3-Hydroxyglutaric acid

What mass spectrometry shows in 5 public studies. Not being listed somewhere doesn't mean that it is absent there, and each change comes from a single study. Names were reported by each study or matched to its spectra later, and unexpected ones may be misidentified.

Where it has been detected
- blood serum (Homo sapiens) | 1 study
- urine (Homo sapiens) | 1 study
- feces (Homo sapiens) | 1 study
- brown adipocytes (Mus musculus) | 1 study
- blood serum (Rattus norvegicus) | 1 study